# TG 16:0_16:0_16:1

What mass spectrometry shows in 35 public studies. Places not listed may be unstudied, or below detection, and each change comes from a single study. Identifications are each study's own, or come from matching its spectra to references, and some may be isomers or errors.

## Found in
liver (Mus musculus)	4 studies
heart (Mus musculus)	3 studies
HCT116 cells (Homo sapiens)	2 studies
blood serum (Homo sapiens)	2 studies
embryo (Anopheles gambiae)	1 study
whole organism (Aphis gossypii)	1 study
coelomic fluid (Azumapecten farreri)	1 study
BmN cells (Bombyx mori)	1 study
liver (Canis lupus familiaris)	1 study
lung (Canis lupus familiaris)	1 study
lung (Canis lupus familiaris with Toxocara canis)	1 study
blood plasma (Homo sapiens)	1 study
diabetic foot ulcer (Homo sapiens with Staphylococcus aureus)	1 study
HEC-1-B cells (Homo sapiens)	1 study
urine (Homo sapiens)	1 study
HepG2 cells (Homo sapiens)	1 study
PANC-1 cells (Homo sapiens)	1 study
SW1990 cells (Homo sapiens)	1 study
larva (Lysiphlebia japonica)	1 study
pupa (Lysiphlebia japonica)	1 study
skin wound (Mus musculus)	1 study
blood plasma (Mus musculus)	1 study
skin (Mus musculus)	1 study
C2C12 cells (Mus musculus)	1 study
milk (Mus musculus)	1 study
brain (Mus musculus)	1 study
retina (Mus musculus)	1 study
colon contents (Mus musculus)	1 study
colon contents (Mus musculus with Trichinella spiralis)	1 study
cultured cells (Mycolicibacterium smegmatis)	1 study
cultured cells (Saccharomyces cerevisiae)	1 study
backfat (Sus scrofa)	1 study
liver (Sus scrofa)	1 study

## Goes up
palmitate (0.25 mM, 24 h) vs untreated, in human HepG2 hepatoma cells: 7.6x (n=3)
pupae vs 3-day-old larvae, in whole bodies of the parasitoid wasp Lysiphlebia japonica dissected from cotton-melon aphids: 7.9x (n=6)

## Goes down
fatal vs asymptomatic COVID-19, in serum of adult COVID-19 patients without major comorbidities: 2.3x (n=16)
maternal AgTL2 knockdown vs dsGFP control, embryos at 22-24 h after laying, in embryos laid by blood-fed Anopheles gambiae females: 2.9x (n=3)
maternal AgTL2 knockdown vs dsGFP control, embryos at 36-38 h after laying, in embryos laid by blood-fed Anopheles gambiae females: 5.5x (n=3)
36-38 h vs 4-6 h after laying, dsGFP control embryos, in embryos laid by blood-fed Anopheles gambiae females: 2.2x (n=3)
ECI2 overexpression vs negative control vector, in human HCT116 colorectal cancer cells: 1.6x (n=3)